Colonic contents metabolites in mice drinking 30% alcohol versus water

Male C57BL/6 mice received 30% alcohol in their drinking water for 8 weeks, a model of alcohol-induced osteoporosis; controls drank water. Contents scraped from a colon segment were analysed by untargeted negative-mode LC-MS/MS.

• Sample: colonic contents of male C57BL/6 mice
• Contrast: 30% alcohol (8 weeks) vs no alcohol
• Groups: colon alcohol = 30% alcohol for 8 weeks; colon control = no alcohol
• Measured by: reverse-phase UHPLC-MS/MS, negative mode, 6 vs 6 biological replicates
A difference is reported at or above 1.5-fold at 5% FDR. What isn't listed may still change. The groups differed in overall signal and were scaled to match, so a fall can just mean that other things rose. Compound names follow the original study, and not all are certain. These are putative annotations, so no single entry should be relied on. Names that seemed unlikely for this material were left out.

Of 116 compounds tested, 1 was higher and 1 lower in “colon alcohol” than in “colon control”.

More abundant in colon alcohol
• Glycerol 3-phosphate; 31x, 6/6 agree, q=0.05

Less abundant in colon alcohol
• Cholesterol sulfate; 16x, 6/6 agree, q=0.05

Two compounds pass the threshold: glycerol 3-phosphate rises sharply and cholesterol sulfate falls. Scraped colonic contents can carry variable amounts of shed epithelium, which may contribute host-derived compounds such as cholesterol sulfate.